Title: Serum metabolites of Taconic C57BL/6 mice [1-204 of 613]

Serum was prepared from retro-orbital blood, collected without anticoagulant, of female C57BL/6 mice bought from Taconic Biosciences and kept on chow for a week. It was analysed by untargeted liquid chromatography–tandem mass spectrometry. Mice from the Taconic barrier unit used here resist the very high parasite loads that Plasmodium yoelii 17XNL causes in mice from some other vendors and from another Taconic unit.

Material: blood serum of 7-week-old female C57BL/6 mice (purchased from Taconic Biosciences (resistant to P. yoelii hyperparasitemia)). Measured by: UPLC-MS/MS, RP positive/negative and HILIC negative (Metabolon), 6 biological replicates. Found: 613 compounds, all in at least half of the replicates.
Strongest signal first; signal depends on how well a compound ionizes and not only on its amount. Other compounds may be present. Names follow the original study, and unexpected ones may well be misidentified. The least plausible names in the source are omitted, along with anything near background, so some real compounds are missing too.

Palmitic acid; Linoleic acid; Oleic acid or Vaccenic acid; Lactic acid; Creatine; Glutamine; Stearic acid; Glucose; Arginine; Proline; Betaine; Carnitine; Lysine; CAR 2:0; PC 16:0_18:2; LPC 16:0; PC 18:0_18:2 (tentative); Leucine.
Phenylalanine; Isoleucine; Alanine; Citrulline; Tryptophan; Methionine; LPC 18:2; Valine; LPC 18:0; Threonine; Palmitoleic acid; SM 18:1;O2/24:1 or SM 18:2;O2/24:0 (tentative); Choline; PC 18:0_20:4; Arachidonic acid; PC 16:0_20:4; Malic acid; Glycerophosphocholine.
Docosahexaenoic acid; Threonic acid; Tyrosine; Ornithine; FA 18:3; Serine; PC 16:0_18:1; Stachydrine; LPC 20:4 (tentative); Myristic acid; Taurine; Glutamic acid; Urea; Creatinine; LPC 18:1; Asparagine; Succinic acid; trans-4-Hydroxyproline.
Citric acid; PI 18:0_20:4; PC 18:0_18:1; Glycine; Serotonin; SM 34:1;O2; PC 18:1_18:2 (tentative); PC 18:2_18:2; LPC 16:0 (tentative); Sulfate (tentative); alpha-Tocopherol; MG 18:2; 2-Oxoglutaric acid; 1-Methylhistidine; 2-Hydroxyglutaric acid; 1,5-Anhydroglucitol; Erythronic acid (tentative); SM 18:1;O2/23:0 (tentative).
Pipecolic acid; SM 18:1;O2/22:0 (tentative); FA 20:1; Deoxycarnitine; Cholesterol; FA 20:3; Methyl glucopyranoside; Dimethylglycine; SM 42:3;O2 (tentative); FA 22:5; Indoxyl sulfate; 12-HETE; Trimethylamine N-oxide; Trigonelline; Allantoin; Nicotinamide; gamma-Glu-Gln; EPA.
PC 18:2_20:4 (tentative); ADMA or SDMA; CAR 4:0; Gulonic acid (tentative); MG 18:1; 3-Hydroxybutyric acid; 3-Ureidopropionic acid; Urocanic acid; Uric acid; Phenylacetylglycine; PC 16:0_16:0; Histidine; Pyruvic acid; Heme; Pentadecanoic acid; SM 18:1;O2/24:0; Aspartic acid; CAR 18:1.
CAR 3:0; Heptadecanoic acid; N6,N6,N6-Trimethyllysine; Guanidoacetic acid; Ergothioneine; 2-Aminobutyric acid; FA 20:2; 3-Hydroxy-3-methylglutaric acid; PC 16:1_18:2 (tentative); PC 16:0_18:0; CAR 16:0; Cysteine-glutathione disulfide; FA 14:1; SM 18:2;O2/16:0 or SM 18:1;O2/16:1 (tentative); N-Methylproline; PC 16:0_18:3 (tentative); myo-Inositol; Arachidic acid.
FA 22:4; FA 17:1; Glucuronic acid; LPE 20:4 (tentative); LPC 16:1 (tentative); Cytidine; SM 41:2;O2 (tentative); Phosphate; LPE 18:2 (tentative); Pantothenic acid; Pro-Hyp; Indole-3-propionic acid; LPI 20:4 (tentative); CAR 18:2 (tentative); Arabonic acid or Xylonic acid; PI 18:0_18:2; Methionine sulfoxide; Orotic acid.
DG 18:1_18:2; Deoxycytidine; SM 18:1;O2/22:1 or SM 18:2;O2/22:0 or SM 16:1;O2/24:1 (tentative); SM 18:1;O2/18:0; Mannitol or Sorbitol; Pyroglutamic acid; PI 16:0_20:4 (tentative); Carnosine; Lauric acid; LPE 18:0; p-Cresol sulfate; 3-Hydroxyisobutyric acid; Phosphocholine; Aconitic acid; N-Acetylaspartic acid; PE P-18:0/20:4 (tentative); Retinol; Kynurenine.
N-Acetylserine; beta-Muricholic acid; 2-Hydroxypalmitic acid; Glycerol 3-phosphate; Mead acid; Homoarginine; PE 18:0_20:4; 3-(3-Hydroxyphenyl)propionic acid sulfate; Indole-3-acetic acid; gamma-Glu-Gly; HexCer 18:1;O2/16:0; Phenol sulfate; 4-Guanidinobutanoic acid; Galactonic acid; SM 33:1;O2 (tentative); Bilirubin; LPE 16:0; CAR 14:1 (tentative).
LPC 18:3 (tentative); CAR 18:0; Glyceric acid; PC 16:0_16:1 (tentative); N6-Formyllysine; 1-Methylhistamine; Glycerophosphoglycerol; Nicotinamide N-oxide; Nonadecanoic acid; Isocitric acid; Oxindole-3-acetic acid; FA 19:1; Malonic acid; Oxalic acid; beta-Alanine; PE 18:0_18:2 (tentative); N-Monomethylarginine; Mannose.
Pyridoxal; Indolelactic acid; gamma-Glu-Ala; Glutaric acid; 3-Methyl-2-oxovaleric acid; CAR 14:0.

Free fatty acids, lactate, creatine, glutamine, glucose and amino acids lead the list, alongside phosphatidylcholines and lysophosphatidylcholines, carnitine and acetylcarnitine. Gut microbial products such as indoxyl sulfate, p-cresol sulfate and trimethylamine N-oxide are also detected.